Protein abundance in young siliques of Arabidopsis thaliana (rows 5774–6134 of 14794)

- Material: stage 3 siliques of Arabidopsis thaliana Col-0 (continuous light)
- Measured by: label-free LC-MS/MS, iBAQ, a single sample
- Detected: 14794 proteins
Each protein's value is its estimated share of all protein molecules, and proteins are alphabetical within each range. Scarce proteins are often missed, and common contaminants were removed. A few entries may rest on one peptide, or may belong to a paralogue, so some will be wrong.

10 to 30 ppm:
{"Gene name": "ABC1K3", "Protein": "Protein ACTIVITY OF BC1 COMPLEX KINASE 3, chloroplastic"}
{"Gene name": "ABCG13", "Protein": "ABC transporter G family member 13"}
{"Gene name": "ACD32.1", "Protein": ""}
{"Gene name": "ACT4", "Protein": "Actin-4"}
{"Gene name": "AHP2", "Protein": "Histidine-containing phosphotransfer protein 2"}
{"Gene name": "AKR4C9", "Protein": "NADPH-dependent aldo-keto reductase, chloroplastic"}
{"Gene name": "ALB3", "Protein": "Inner membrane protein ALBINO3, chloroplastic"}
{"Gene name": "AMC1", "Protein": "Metacaspase-1"}
{"Gene name": "AP3M", "Protein": "AP-3 complex subunit mu"}
{"Gene name": "APA3", "Protein": "Aspartic proteinase A3"}
{"Gene name": "APE1L", "Protein": "DNA-(apurinic or apyrimidinic site) endonuclease"}
{"Gene name": "ARAD1", "Protein": "Probable arabinosyltransferase ARAD1"}
{"Gene name": "ARP3", "Protein": "Actin-related protein 3"}
{"Gene name": "ARP9", "Protein": "Actin-related protein 9"}
{"Gene name": "ASG2", "Protein": "Protein ALTERED SEED GERMINATION 2"}
{"Gene name": "At1g02470", "Protein": "Polyketide cyclase/dehydrase and lipid transport superfamily protein"}
{"Gene name": "At1g04200", "Protein": "Dymeclin"}
{"Gene name": "At1g04800", "Protein": "At1g04800"}
{"Gene name": "At1g06200", "Protein": "Peptidase S24/S26A/S26B/S26C family protein"}
{"Gene name": "At1g06720", "Protein": "P-loop containing nucleoside triphosphate hydrolases superfamily protein"}
{"Gene name": "At1g07310", "Protein": "Calcium-dependent lipid-binding (CaLB domain) family protein"}
{"Gene name": "At1g07970", "Protein": "Cytochrome B561, amino-terminal protein"}
{"Gene name": "At1g08040", "Protein": "Trimethylguanosine synthase (DUF707)"}
{"Gene name": "At1g08580", "Protein": "(thale cress) hypothetical protein"}
{"Gene name": "At1g09794", "Protein": "Cx9C motif-containing protein 4"}
{"Gene name": "At1g12500", "Protein": "Probable sugar phosphate/phosphate translocator At1g12500"}
{"Gene name": "At1g12650", "Protein": "rRNA biogenesis protein RRP36"}
{"Gene name": "At1g12850", "Protein": "At1g12850/F13K23_8"}
{"Gene name": "AT1G15420", "Protein": ""}
{"Gene name": "At1g15810", "Protein": "Small ribosomal subunit protein uS15c"}
{"Gene name": "At1g17130", "Protein": "Splicing factor YJU2"}
{"Gene name": "At1g17330", "Protein": "HD/PDEase domain-containing protein"}
{"Gene name": "At1g17350", "Protein": "Probable complex I intermediate-associated protein 30"}
{"Gene name": "At1g18720", "Protein": "At1g18720/F6A14_17"}
{"Gene name": "At1g19450", "Protein": "Sugar transporter ERD6-like 4"}
{"Gene name": "At1g20770", "Protein": "Vacuolar ATPase assembly protein VMA22"}
{"Gene name": "At1g22660", "Protein": "Polynucleotide adenylyltransferase family protein"}
{"Gene name": "At1g24160", "Protein": "Uncharacterized protein"}
{"Gene name": "At1g26450", "Protein": "Carbohydrate-binding X8 domain-containing protein"}
{"Gene name": "At1g26470", "Protein": "Uncharacterized protein At1g26470"}
{"Gene name": "At1g26761", "Protein": "Arabinanase/levansucrase/invertase"}
{"Gene name": "At1g27900", "Protein": "Probable pre-mRNA-splicing factor ATP-dependent RNA helicase DEAH4"}
{"Gene name": "At1g30240", "Protein": "Uncharacterized protein At1g30240"}
{"Gene name": "At1g33230", "Protein": "TMPIT-like protein"}
{"Gene name": "At1g35420", "Protein": "Carboxymethylenebutenolidase homolog"}
{"Gene name": "AT1G50120", "Protein": ""}
{"Gene name": "At1g51540", "Protein": "At1g51540"}
{"Gene name": "At1g56420", "Protein": "(thale cress) hypothetical protein"}
{"Gene name": "AT1G64370", "Protein": ""}
{"Gene name": "At1g65220", "Protein": "W2 domain-containing protein"}
{"Gene name": "At1g66940", "Protein": "non-specific serine/threonine protein kinase"}
{"Gene name": "At1g69980", "Protein": "At1g69980"}
{"Gene name": "At1g70180", "Protein": "Sterile alpha motif (SAM) domain-containing protein"}
{"Gene name": "At1g71350", "Protein": "At1g71350"}
{"Gene name": "At1g72090", "Protein": "Threonylcarbamoyladenosine tRNA methylthiotransferase"}
{"Gene name": "At1g73460", "Protein": "Uncharacterized protein At1g73460"}
{"Gene name": "At1g74530", "Protein": "At1g74530"}
{"Gene name": "At1g75190", "Protein": "Uncharacterized protein"}
{"Gene name": "At1g75460", "Protein": "ATP-dependent protease La (LON) domain protein"}
{"Gene name": "AT1G77420", "Protein": ""}
{"Gene name": "At1g77840", "Protein": "Probable eukaryotic translation initiation factor 5-2"}
{"Gene name": "At1g78800", "Protein": "Alpha-1,3/1,6-mannosyltransferase ALG2"}
{"Gene name": "At1g78915", "Protein": "At1g78915"}
{"Gene name": "At2g03430", "Protein": "Putative ankyrin"}
{"Gene name": "At2g04034", "Protein": "Defensin-like protein 294"}
{"Gene name": "At2g04865", "Protein": "Protein MAIN-LIKE 2"}
{"Gene name": "At2g04925", "Protein": "Defensin-like protein 293"}
{"Gene name": "At2g06010", "Protein": "AT2G06010 protein"}
{"Gene name": "At2g13440", "Protein": "Glucose-inhibited division family A protein"}
{"Gene name": "At2g16660", "Protein": "(thale cress) hypothetical protein"}
{"Gene name": "At2g19880", "Protein": "ceramide glucosyltransferase"}
{"Gene name": "At2g20605", "Protein": "Plant thionin family protein"}
{"Gene name": "At2g20920", "Protein": "(thale cress) hypothetical protein"}
{"Gene name": "At2g23120", "Protein": "Expressed protein"}
{"Gene name": "At2g23390", "Protein": "Uncharacterized protein"}
{"Gene name": "At2g35830", "Protein": "AT2G35830 protein"}
{"Gene name": "At2g35920", "Protein": "DExH-box ATP-dependent RNA helicase DExH1"}
{"Gene name": "At2g36480", "Protein": "Uncharacterized protein At2g36480"}
{"Gene name": "At2g38180", "Protein": "GDSL esterase/lipase At2g38180"}
{"Gene name": "At2g39190", "Protein": "ABC1 atypical kinase-like domain-containing protein"}
{"Gene name": "At2g39270", "Protein": "Probable adenylate kinase 6, chloroplastic"}
{"Gene name": "At2g39440", "Protein": "Ribonuclease H2 subunit C-like protein"}
{"Gene name": "At2g44580", "Protein": "Zinc ion binding protein"}
{"Gene name": "At2g44710", "Protein": "RNA-binding (RRM/RBD/RNP motifs) family protein"}
{"Gene name": "At2g45260", "Protein": "Myosin-4 protein (DUF641)"}
{"Gene name": "At2g46420", "Protein": "At2g46420/F11C10.11"}
{"Gene name": "At3g02420", "Protein": "AT3g02420/F16B3_5"}
{"Gene name": "At3g03940", "Protein": "Putative casein kinase"}
{"Gene name": "At3g04560", "Protein": "F7O18.3 protein"}
{"Gene name": "At3g05180", "Protein": "GDSL esterase/lipase At3g05180"}
{"Gene name": "At3g05520", "Protein": "F-actin-capping protein subunit alpha"}
{"Gene name": "At3g07850", "Protein": "Exopolygalacturonase clone GBGA483"}
{"Gene name": "At3g08890", "Protein": "DUF538 family protein"}
{"Gene name": "At3g08930", "Protein": "LIMR family protein At3g08930"}
{"Gene name": "At3g10840", "Protein": "Alpha/beta-Hydrolases superfamily protein"}
{"Gene name": "At3g17350", "Protein": "non-specific serine/threonine protein kinase"}
{"Gene name": "At3g17460", "Protein": "Uncharacterized protein"}
{"Gene name": "At3g19740", "Protein": "P-loop containing nucleoside triphosphate hydrolases superfamily protein"}
{"Gene name": "At3g20230", "Protein": "Ribosomal L18p/L5e family protein"}
{"Gene name": "At3g20920", "Protein": "Translocation protein SEC62"}
{"Gene name": "At3g21300", "Protein": "Uncharacterized protein At3g21300"}
{"Gene name": "At3g22980", "Protein": "Elongation factor-like 1"}
{"Gene name": "At3g47910", "Protein": "USP domain-containing protein"}
{"Gene name": "At3g49140", "Protein": "Uncharacterized protein At3g49140"}
{"Gene name": "At3g50790", "Protein": "Putative LEA protein"}
{"Gene name": "At3g51270", "Protein": "Serine/threonine-protein kinase RIO2"}
{"Gene name": "At3g52120", "Protein": "SURP and G-patch domain-containing protein 1-like protein"}
{"Gene name": "At3g54826", "Protein": "DNL-type domain-containing protein"}
{"Gene name": "At3g57940", "Protein": "RNA cytidine acetyltransferase 2"}
{"Gene name": "At3g59040", "Protein": "Pentatricopeptide repeat-containing protein At3g59040"}
{"Gene name": "At3g61690", "Protein": "Uncharacterized protein"}
{"Gene name": "At4g02140", "Protein": "At4g02140"}
{"Gene name": "At4g02655", "Protein": "Transmembrane protein"}
{"Gene name": "At4g04750", "Protein": "Sugar transporter ERD6-like 14"}
{"Gene name": "At4g08690", "Protein": "(thale cress) hypothetical protein"}
{"Gene name": "At4g08960", "Protein": "Serine/threonine-protein phosphatase 2A activator"}
{"Gene name": "At4g11060", "Protein": "Single-stranded DNA-binding protein, mitochondrial"}
{"Gene name": "At4g12230", "Protein": "Maspardin"}
{"Gene name": "At4g14385", "Protein": "Chromatin modification-related protein MEAF6"}
{"Gene name": "AT4G15450", "Protein": ""}
{"Gene name": "At4g22050", "Protein": "Peptidase A1 domain-containing protein"}
{"Gene name": "At4g23490", "Protein": "AT4G23490 protein"}
{"Gene name": "At4g23885", "Protein": "Uncharacterized protein"}
{"Gene name": "At4g26650", "Protein": "HnRNP-like protein"}
{"Gene name": "At4g27020", "Protein": "AT4g27020/F10M23_360"}
{"Gene name": "At4g27390", "Protein": "Uncharacterized protein AT4g27390"}
{"Gene name": "At4g28100", "Protein": "Uncharacterized GPI-anchored protein At4g28100"}
{"Gene name": "At4g30620", "Protein": "Nucleoid-associated protein At4g30620, chloroplastic"}
{"Gene name": "At4g31080", "Protein": "Lunapark zinc ribbon domain-containing protein"}
{"Gene name": "At4g33180", "Protein": "Alpha/beta-Hydrolases superfamily protein"}
{"Gene name": "At4g34730", "Protein": "Probable ribosome-binding factor A, chloroplastic"}
{"Gene name": "At4g36390", "Protein": "CDK5RAP1-like protein"}
{"Gene name": "At5g04440", "Protein": "(thale cress) hypothetical protein"}
{"Gene name": "At5g04910", "Protein": "DNA repair REX1-B protein"}
{"Gene name": "At5g05200", "Protein": "Uncharacterized aarF domain-containing protein kinase At5g05200, chloroplastic"}
{"Gene name": "At5g07960", "Protein": "Protein Asterix"}
{"Gene name": "AT5G09840", "Protein": ""}
{"Gene name": "At5g11730", "Protein": "At5g11730"}
{"Gene name": "At5g19172", "Protein": "Defensin-like protein 49"}
{"Gene name": "At5g20130", "Protein": "(thale cress) hypothetical protein"}
{"Gene name": "At5g20140", "Protein": "(thale cress) hypothetical protein"}
{"Gene name": "At5g22120", "Protein": "Uncharacterized protein At5g22120"}
{"Gene name": "At5g22280", "Protein": "Peptidyl-prolyl cis-trans isomerase G"}
{"Gene name": "At5g24460", "Protein": "Uncharacterized protein"}
{"Gene name": "At5g24940", "Protein": "Probable protein phosphatase 2C 71"}
{"Gene name": "At5g26880", "Protein": "AGL26"}
{"Gene name": "At5g27410", "Protein": "Branched-chain-amino-acid aminotransferase-like protein 2"}
{"Gene name": "At5g30490", "Protein": "(thale cress) hypothetical protein"}
{"Gene name": "AT5G36738", "Protein": ""}
{"Gene name": "At5g38360", "Protein": "Uncharacterized protein At5g38360"}
{"Gene name": "At5g39960", "Protein": "GTPase Der"}
{"Gene name": "AT5G47420", "Protein": ""}
{"Gene name": "At5g49350", "Protein": "At5g49350"}
{"Gene name": "At5g49530", "Protein": "SIN-like family protein"}
{"Gene name": "At5g51140", "Protein": "RNA pseudouridine synthase 7"}
{"Gene name": "At5g51180", "Protein": "DUF676 domain-containing protein"}
{"Gene name": "At5g53330", "Protein": "(thale cress) hypothetical protein"}
{"Gene name": "At5g55610", "Protein": "Isopentenyl-diphosphate delta-isomerase"}
{"Gene name": "AT5G63040", "Protein": ""}
{"Gene name": "At5g64830", "Protein": "Programmed cell death protein 2 C-terminal domain-containing protein"}
{"Gene name": "At5g67220", "Protein": "tRNA-dihydrouridine(16/17) synthase [NAD(P)(+)]"}
{"Gene name": "At5g67610", "Protein": "Transmembrane protein (DUF2215)"}
{"Gene name": "ATG4B", "Protein": "Cysteine protease ATG4b"}
{"Gene name": "ATILP1", "Protein": ""}
{"Gene name": "ATJ13", "Protein": "Chaperone protein dnaJ 13"}
{"Gene name": "ATP6-2", "Protein": "ATP synthase subunit a-2"}
{"Gene name": "AUG5", "Protein": "AUGMIN subunit 5"}
{"Gene name": "AZG1", "Protein": "Adenine/guanine permease AZG1"}
{"Gene name": "B3GALT14", "Protein": "Probable beta-1,3-galactosyltransferase 14"}
{"Gene name": "BRCC36A", "Protein": ""}
{"Gene name": "BRIZ2", "Protein": "BRAP2 RING ZnF UBP domain-containing protein 2"}
{"Gene name": "BT1", "Protein": "Adenine nucleotide transporter BT1, chloroplastic/mitochondrial"}
{"Gene name": "BZIP30", "Protein": "bZIP transcription factor 30"}
{"Gene name": "BZR2", "Protein": "Protein BRASSINAZOLE-RESISTANT 2"}
{"Gene name": "CBSCBSPB4", "Protein": ""}
{"Gene name": "CDC48E", "Protein": "Cell division control protein 48 homolog E"}
{"Gene name": "CDS5", "Protein": "Phosphatidate cytidylyltransferase 5, chloroplastic"}
{"Gene name": "CHER1", "Protein": "Choline transporter protein 1"}
{"Gene name": "CIPK9", "Protein": "CBL-interacting serine/threonine-protein kinase 9"}
{"Gene name": "CKL12", "Protein": "Casein kinase 1-like protein 12"}
{"Gene name": "CM2", "Protein": "Chorismate mutase 2"}
{"Gene name": "COBL2", "Protein": "COBRA-like protein 2"}
{"Gene name": "CPK1", "Protein": "Calcium-dependent protein kinase 1"}
{"Gene name": "CPL4", "Protein": "RNA polymerase II C-terminal domain phosphatase-like 4"}
{"Gene name": "CRR41", "Protein": "Protein CHLORORESPIRATORY REDUCTION 41, chloroplastic"}
{"Gene name": "CSLE1", "Protein": "Cellulose synthase-like protein E1"}
{"Gene name": "CSY3", "Protein": "Citrate synthase 3, peroxisomal"}
{"Gene name": "CYCL1-1", "Protein": "Cyclin-L1-1"}
{"Gene name": "CYCT1-5", "Protein": "Cyclin-T1-5"}
{"Gene name": "CYP71B6", "Protein": "Cytochrome P450 71B6"}
{"Gene name": "CYP734A1", "Protein": "Cytochrome P450 734A1"}
{"Gene name": "CYP83B1", "Protein": "Cytochrome P450 83B1"}
{"Gene name": "CYSD2", "Protein": "Bifunctional L-3-cyanoalanine synthase/cysteine synthase D2"}
{"Gene name": "DAPB3", "Protein": "Dihydrodipicolinate reductase-like protein CRR1, chloroplastic"}
{"Gene name": "DCP2", "Protein": "mRNA-decapping enzyme subunit 2"}
{"Gene name": "DER1", "Protein": "Derlin-1"}
{"Gene name": "DIR7", "Protein": "Dirigent protein 7"}
{"Gene name": "DJ1E", "Protein": "DJ-1 protein homolog E"}
{"Gene name": "DOF3.1", "Protein": "Dof zinc finger protein DOF3.1"}
{"Gene name": "DPBF3", "Protein": "ABSCISIC ACID-INSENSITIVE 5-like protein 2"}
{"Gene name": "DXO1", "Protein": "NAD-capped RNA hydrolase DXO1"}
{"Gene name": "EB1C", "Protein": "Microtubule-associated protein RP/EB family member 1C"}
{"Gene name": "ELP2", "Protein": "Elongator complex protein 2"}
{"Gene name": "EML4", "Protein": "Protein EMSY-LIKE 4"}
{"Gene name": "ENP1", "Protein": "Bystin"}
{"Gene name": "ETFQO", "Protein": "Electron transfer flavoprotein-ubiquinone oxidoreductase, mitochondrial"}
{"Gene name": "FDM5", "Protein": "Factor of DNA methylation 5"}
{"Gene name": "FHY3", "Protein": "Protein FAR-RED ELONGATED HYPOCOTYL 3"}
{"Gene name": "FIE", "Protein": "Polycomb group protein FERTILIZATION-INDEPENDENT ENDOSPERM"}
{"Gene name": "FLA4", "Protein": "Fasciclin-like arabinogalactan protein 4"}
{"Gene name": "FPA", "Protein": "Flowering time control protein FPA"}
{"Gene name": "GAPCP2", "Protein": "Glyceraldehyde-3-phosphate dehydrogenase GAPCP2, chloroplastic"}
{"Gene name": "GCL1", "Protein": "LanC-like protein GCL1"}
{"Gene name": "GET3D", "Protein": "ATPase GET3D, chloroplastic"}
{"Gene name": "GGH1", "Protein": "Gamma-glutamyl hydrolase 1"}
{"Gene name": "GH3.10", "Protein": "Indole-3-acetic acid-amido synthetase GH3.10"}
{"Gene name": "GLCAT14A", "Protein": "Beta-glucuronosyltransferase GlcAT14A"}
{"Gene name": "GLCNAC1PUT2", "Protein": "UDP-N-acetylglucosamine diphosphorylase 2"}
{"Gene name": "GPAT6", "Protein": "Glycerol-3-phosphate 2-O-acyltransferase 6"}
{"Gene name": "GPAT9", "Protein": "Glycerol-3-phosphate acyltransferase 9"}
{"Gene name": "GSTF5", "Protein": "Glutathione S-transferase F5"}
{"Gene name": "GSTU18", "Protein": "Glutathione S-transferase U18"}
{"Gene name": "HGO", "Protein": "Homogentisate 1,2-dioxygenase"}
{"Gene name": "HIPP09", "Protein": "Heavy metal-associated isoprenylated plant protein 9"}
{"Gene name": "HISN5A", "Protein": "Imidazoleglycerol-phosphate dehydratase 1, chloroplastic"}
{"Gene name": "HLL", "Protein": "Large ribosomal subunit protein uL14my"}
{"Gene name": "HMGB6", "Protein": "High mobility group B protein 6"}
{"Gene name": "HMGCL", "Protein": "Hydroxymethylglutaryl-CoA lyase, mitochondrial"}
{"Gene name": "HOS1", "Protein": "E3 ubiquitin-protein ligase HOS1"}
{"Gene name": "HSP21.7", "Protein": "21.7 kDa class VI heat shock protein"}
{"Gene name": "IPK2a", "Protein": "Inositol polyphosphate multikinase alpha"}
{"Gene name": "ISA1", "Protein": "Isoamylase 1, chloroplastic"}
{"Gene name": "KIN7D", "Protein": "Kinesin-like protein KIN-7D, mitochondrial"}
{"Gene name": "KIN7K", "Protein": "Kinesin-like protein KIN-7K, chloroplastic"}
{"Gene name": "LHT1", "Protein": "Lysine histidine transporter 1"}
{"Gene name": "LHT2", "Protein": "Lysine histidine transporter 2"}
{"Gene name": "LIGB", "Protein": "Extradiol ring-cleavage dioxygenase"}
{"Gene name": "LLG1", "Protein": "GPI-anchored protein LLG1"}
{"Gene name": "LOG2", "Protein": "Probable E3 ubiquitin-protein ligase LOG2"}
{"Gene name": "LTPG21", "Protein": "Non-specific lipid transfer protein GPI-anchored 21"}
{"Gene name": "M3KE1", "Protein": "MAP3K epsilon protein kinase 1"}
{"Gene name": "MAP65-7", "Protein": "65-kDa microtubule-associated protein 7"}
{"Gene name": "MBD4", "Protein": "Methyl-CpG-binding domain-containing protein 4"}
{"Gene name": "MED22B", "Protein": "Mediator of RNA polymerase II transcription subunit 22b"}
{"Gene name": "MED4", "Protein": "Mediator of RNA polymerase II transcription subunit 4"}
{"Gene name": "MED8", "Protein": "Mediator of RNA polymerase II transcription subunit 8"}
{"Gene name": "MOS14", "Protein": "Transportin MOS14"}
{"Gene name": "MSRB5", "Protein": "Peptide methionine sulfoxide reductase B5"}
{"Gene name": "MUB3", "Protein": "Membrane-anchored ubiquitin-fold protein 3"}
{"Gene name": "MUR3", "Protein": "Xyloglucan galactosyltransferase MUR3"}
{"Gene name": "NAKR1", "Protein": "Protein SODIUM POTASSIUM ROOT DEFECTIVE 1"}
{"Gene name": "NAPRT2", "Protein": "Nicotinate phosphoribosyltransferase 2"}
{"Gene name": "NAT3", "Protein": "Nucleobase-ascorbate transporter 3"}
{"Gene name": "NCER2", "Protein": "Neutral ceramidase 2"}
{"Gene name": "ndhU", "Protein": "NAD(P)H-quinone oxidoreductase subunit U, chloroplastic"}
{"Gene name": "NDT2", "Protein": "Nicotinamide adenine dinucleotide transporter 2, mitochondrial"}
{"Gene name": "NIP1-2", "Protein": "Aquaporin NIP1-2"}
{"Gene name": "NOC4", "Protein": "Protein NUCLEOLAR COMPLEX ASSOCIATED 4"}
{"Gene name": "NPF8.1", "Protein": "Protein NRT1/ PTR FAMILY 8.1"}
{"Gene name": "NPSN11", "Protein": "Novel plant SNARE 11"}
{"Gene name": "NPSN12", "Protein": "Novel plant SNARE 12"}
{"Gene name": "NUCL2", "Protein": "Nucleolin 2"}
{"Gene name": "NUDT23", "Protein": "Nudix hydrolase 23, chloroplastic"}
{"Gene name": "NUP107", "Protein": "Nuclear pore complex protein NUP107"}
{"Gene name": "NUP133", "Protein": "Nuclear pore complex protein NUP133"}
{"Gene name": "OEP21A", "Protein": "Outer envelope pore protein 21A, chloroplastic"}
{"Gene name": "OFUT29", "Protein": "O-fucosyltransferase 29"}
{"Gene name": "PAE6", "Protein": "Pectin acetylesterase 6"}
{"Gene name": "PAE9", "Protein": "Pectin acetylesterase 9"}
{"Gene name": "PAT13", "Protein": "Probable protein S-acyltransferase 13"}
{"Gene name": "PBL5", "Protein": "Probable serine/threonine-protein kinase PBL5"}
{"Gene name": "PDF3.1", "Protein": "Defensin-like protein 181"}
{"Gene name": "PDL2", "Protein": "Pterin-4-alpha-carbinolamine dehydratase 2, mitochondrial"}
{"Gene name": "PIGA", "Protein": "Phosphatidylinositol N-acetylglucosaminyltransferase subunit A"}
{"Gene name": "PLDGAMMA1", "Protein": "Phospholipase D gamma 1"}
{"Gene name": "PLR3", "Protein": "Probable pinoresinol-lariciresinol reductase 3"}
{"Gene name": "PME31", "Protein": "Pectinesterase 31"}
{"Gene name": "PMI1", "Protein": "Protein PLASTID MOVEMENT IMPAIRED 1"}
{"Gene name": "PNP2", "Protein": "Polyribonucleotide nucleotidyltransferase 2, mitochondrial"}
{"Gene name": "POLA", "Protein": "DNA polymerase alpha catalytic subunit"}
{"Gene name": "POSF21", "Protein": "Probable transcription factor PosF21"}
{"Gene name": "PPAN", "Protein": "Peter Pan-like protein"}
{"Gene name": "PPD2", "Protein": "PsbP domain-containing protein 2, chloroplastic"}
{"Gene name": "PPDK", "Protein": "Pyruvate, phosphate dikinase 1, chloroplastic"}
{"Gene name": "PPX1", "Protein": "Serine/threonine-protein phosphatase PP-X isozyme 1"}
{"Gene name": "PRP4", "Protein": "Proline-rich protein 4"}
{"Gene name": "PUR3", "Protein": "Phosphoribosylglycinamide formyltransferase, chloroplastic"}
{"Gene name": "PWP2", "Protein": "Periodic tryptophan protein 2"}
{"Gene name": "PXC1", "Protein": "Leucine-rich repeat receptor-like protein kinase PXC1"}
{"Gene name": "RABE1D", "Protein": "Ras-related protein RABE1d"}
{"Gene name": "RABG3D", "Protein": "Ras-related protein RABG3d"}
{"Gene name": "RDL6", "Protein": "Probable cysteine protease RDL6"}
{"Gene name": "RDM4", "Protein": "RNA-directed DNA methylation 4"}
{"Gene name": "REIL2", "Protein": "Cytoplasmic 60S subunit biogenesis factor REI1 homolog 2"}
{"Gene name": "RGLG1", "Protein": "E3 ubiquitin-protein ligase RGLG1"}
{"Gene name": "RGLG2", "Protein": "E3 ubiquitin-protein ligase RGLG2"}
{"Gene name": "RGLG4", "Protein": "E3 ubiquitin-protein ligase RGLG4"}
{"Gene name": "RH10", "Protein": "DEAD-box ATP-dependent RNA helicase 10"}
{"Gene name": "RH16", "Protein": "DEAD-box ATP-dependent RNA helicase 16"}
{"Gene name": "RH29", "Protein": "Putative DEAD-box ATP-dependent RNA helicase 29"}
{"Gene name": "RH32", "Protein": "DEAD-box ATP-dependent RNA helicase 32"}
{"Gene name": "RID3", "Protein": "Protein ROOT INITIATION DEFECTIVE 3"}
{"Gene name": "RLF", "Protein": "Cytochrome b5 domain-containing protein RLF"}
{"Gene name": "RNS3", "Protein": "Ribonuclease 3"}
{"Gene name": "RPN8B", "Protein": "26S proteasome non-ATPase regulatory subunit 7 homolog B"}
{"Gene name": "RPS10A", "Protein": "Small ribosomal subunit protein eS10z"}
{"Gene name": "RPS19B", "Protein": "Small ribosomal subunit protein eS19y"}
{"Gene name": "RPS2D", "Protein": "Small ribosomal subunit protein uS5w"}
{"Gene name": "SAT3", "Protein": "Serine acetyltransferase 3, mitochondrial"}
{"Gene name": "SCL5", "Protein": "Scarecrow-like protein 5"}
{"Gene name": "SMG7", "Protein": "Nonsense-mediated mRNA decay factor SMG7"}
{"Gene name": "SPH19", "Protein": "S-protein homolog 19"}
{"Gene name": "SPX2", "Protein": "SPX domain-containing protein 2"}
{"Gene name": "SRK2I", "Protein": "Serine/threonine-protein kinase SRK2I"}
{"Gene name": "SS3", "Protein": "Starch synthase 3, chloroplastic/amyloplastic"}
{"Gene name": "SS4", "Protein": "Probable starch synthase 4, chloroplastic/amyloplastic"}
{"Gene name": "SUVH3", "Protein": "Histone-lysine N-methyltransferase, H3 lysine-9 specific SUVH3"}
{"Gene name": "SWA2", "Protein": "Protein SLOW WALKER 2"}
{"Gene name": "SWEET17", "Protein": "Bidirectional sugar transporter SWEET17"}
{"Gene name": "SWI3D", "Protein": "SWI/SNF complex subunit SWI3D"}
{"Gene name": "SYNC2", "Protein": "Asparagine--tRNA ligase, cytoplasmic 2"}
{"Gene name": "TAF6", "Protein": "Transcription initiation factor TFIID subunit 6"}
{"Gene name": "TBL35", "Protein": "Protein trichome birefringence-like 35"}
{"Gene name": "TCP9", "Protein": "Transcription factor TCP9"}
{"Gene name": "TFCD", "Protein": "Tubulin-folding cofactor D"}
{"Gene name": "TGA6", "Protein": "Transcription factor TGA6"}
{"Gene name": "THO2", "Protein": "THO complex subunit 2"}
{"Gene name": "THY-2", "Protein": "Bifunctional dihydrofolate reductase-thymidylate synthase 2"}
{"Gene name": "TIM14-2", "Protein": "Mitochondrial import inner membrane translocase subunit TIM14-2"}
{"Gene name": "TIM22-4", "Protein": "Mitochondrial import inner membrane translocase subunit TIM22-4"}
{"Gene name": "TMN10", "Protein": "Transmembrane 9 superfamily member 10"}
{"Gene name": "TOC120", "Protein": "Translocase of chloroplast 120, chloroplastic"}
{"Gene name": "TOL5", "Protein": "TOM1-like protein 5"}
{"Gene name": "TOR", "Protein": "Serine/threonine-protein kinase TOR"}
{"Gene name": "TPS24", "Protein": "Beta-myrcene/(E)-beta-ocimene synthase 2, chloroplastic"}
{"Gene name": "TRB1", "Protein": "Telomere repeat-binding factor 1"}
{"Gene name": "TRX1", "Protein": "Thioredoxin H1"}
{"Gene name": "TUBG2", "Protein": "Tubulin gamma-2 chain"}
{"Gene name": "UBC32", "Protein": "Ubiquitin-conjugating enzyme E2 32"}
{"Gene name": "UBP26", "Protein": "Ubiquitin carboxyl-terminal hydrolase 26"}
{"Gene name": "UGT72C1", "Protein": "UDP-glycosyltransferase 72C1"}
{"Gene name": "UGT80B1", "Protein": "Sterol 3-beta-glucosyltransferase UGT80B1"}
{"Gene name": "UGT84A2", "Protein": "UDP-glycosyltransferase 84A2"}
{"Gene name": "VCR", "Protein": "Varicose-related protein"}
{"Gene name": "VIL1", "Protein": "VIN3-like protein 1"}
{"Gene name": "VPS26A", "Protein": "Vacuolar protein sorting-associated protein 26A"}
{"Gene name": "VPS37-1", "Protein": "Vacuolar protein-sorting-associated protein 37 homolog 1"}
{"Gene name": "VPS39", "Protein": "Vacuolar sorting protein 39"}
{"Gene name": "VPS45", "Protein": "Vacuolar protein sorting-associated protein 45 homolog"}
{"Gene name": "VTE6", "Protein": "Protein VTE6, chloroplastic"}
{"Gene name": "VTE7", "Protein": "Alpha/beta hydrolase domain-containing protein VTE7"}
{"Gene name": "WIN2", "Protein": "Probable protein phosphatase 2C 59"}
{"Gene name": "WIT2", "Protein": "WPP domain-interacting tail-anchored protein 2"}
{"Gene name": "XI-2", "Protein": "Myosin-6"}
{"Gene name": "XK1", "Protein": "D-ribulose kinase"}
{"Gene name": "XPT", "Protein": "Xylulose 5-phosphate/phosphate translocator, chloroplastic"}
{"Gene name": "XRCC4", "Protein": "DNA repair protein XRCC4"}
{"Gene name": "XTH32", "Protein": "Probable xyloglucan endotransglucosylase/hydrolase protein 32"}
{"Gene name": "ycf2-A", "Protein": "Protein Ycf2"}
{"Gene name": "YSL6", "Protein": "Probable metal-nicotianamine transporter YSL6"}
{"Gene name": "YY1", "Protein": "Zinc finger transcription factor YY1"}